== Lys-Gly ==

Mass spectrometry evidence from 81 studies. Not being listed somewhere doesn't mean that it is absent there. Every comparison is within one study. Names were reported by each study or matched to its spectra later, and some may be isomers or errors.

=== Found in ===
- feces (Mus musculus)	12 studies
- feces (Homo sapiens)	4 studies
- liver (Mus musculus)	4 studies
- cecal contents (Gallus gallus)	2 studies
- cecal contents (Mus musculus)	2 studies
- colon (Mus musculus)	2 studies
- intestinal contents (Acrossocheilus fasciatus)	1 study
- whole body (Anopheles coluzzii with Plasmodium falciparum)	1 study
- liver (Aquarana catesbeiana)	1 study
- whole plant (Arabidopsis thaliana)	1 study
- fruiting body (Auricularia heimuer)	1 study
- leaf (Avena sativa)	1 study
- midgut (Bombyx mori)	1 study
- whole larva (Bombyx mori)	1 study
- jejunum (Bos grunniens)	1 study
- jejunum (Bos grunniens with Escherichia coli)	1 study
- jejunum (Bos grunniens with Escherichia coli with Pediococcus pentosaceus)	1 study
- skeletal muscle (Capra hircus)	1 study
- seed (Chenopodium album)	1 study
- seed (Chenopodium formosanum)	1 study
- seed (Chenopodium quinoa)	1 study
- root (Cucurbita pepo)	1 study
- hindgut (Cyprinus carpio)	1 study
- hindgut (Cyprinus carpio with Aeromonas hydrophila)	1 study
- intestinal contents (Cyprinus carpio)	1 study
- epidermis (Epinephelus fuscoguttatus x Epinephelus lanceolatus)	1 study
- mycelium (Fusarium oxysporum)	1 study
- leaf (Ginkgo biloba)	1 study
- colorectal tumor (Homo sapiens)	1 study
- HK-2 cells (Homo sapiens)	1 study
- AGS cells (Homo sapiens)	1 study
- saliva (Homo sapiens)	1 study
- left atrial appendage (Homo sapiens)	1 study
- skin fibroblasts (Homo sapiens)	1 study
- seminal plasma (Homo sapiens)	1 study
- uterine fluid (Homo sapiens)	1 study
- cultured cells (Klebsiella pneumoniae)	1 study
- cultured cells (Komagataella phaffii)	1 study
- hepatopancreas (Macrobrachium rosenbergii)	1 study
- heart left ventricle (Mus musculus)	1 study
- colon contents (Mus musculus)	1 study
- hepatocellular carcinoma (Mus musculus)	1 study
- feces (Mus musculus with Limosilactobacillus fermentum)	1 study
- feces (Mus musculus with Saccharomyces boulardii)	1 study
- intestine (Mus musculus)	1 study
- colonic contents (Mus musculus)	1 study
- longissimus dorsi muscle (Oryctolagus cuniculus)	1 study
- rumen contents (Ovis aries)	1 study
- longissimus dorsi muscle (Ovis aries)	1 study
- rhizome (Paris fargesii)	1 study
- rhizome (Paris forrestii)	1 study
- rhizome (Paris polyphylla)	1 study
- rhizome (Paris polyphylla var. yunnanensis)	1 study
- gill (Penaeus vannamei)	1 study
- cultured cells (Proteus mirabilis)	1 study
- cecal contents (Rattus norvegicus)	1 study
- esophagus (Rattus norvegicus)	1 study
- liver (Rattus norvegicus)	1 study
- liver (Silurus meridionalis)	1 study
- intestinal contents (Siniperca chuatsi)	1 study
- cultured cells (Streptomyces virginiae)	1 study
- feces (Sus scrofa)	1 study
- leaf (Zea mays)	1 study
- facial skin (microbial community with Mus musculus)	1 study

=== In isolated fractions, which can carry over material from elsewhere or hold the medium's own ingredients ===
- cultured cells, culture medium (Enterococcus faecium)	1 study
- cultured cells, culture medium (Limosilactobacillus fermentum)	1 study
- cultured cells, culture medium (Saccharomyces cerevisiae)	1 study
- cultured cells, extracellular vesicles (Shewanella oneidensis)	1 study
- cultured cells, culture medium (Streptomyces sp. HU2014)	1 study
- synthetic bacterial community culture, culture medium (microbial community)	1 study

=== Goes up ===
- mycelium of Streptomyces strain KH13 (Streptomyces virginiae) scraped from CPDA plates | confrontation culture with fungal pathogen vs KH13 grown alone | 1.6-fold (n=3)
- colonic feces of BALB/c recipient mice 14 days after allogeneic transplantation | acute GVHD (bone marrow plus T cells) vs bone marrow only transplant | 2.7-fold (n=6)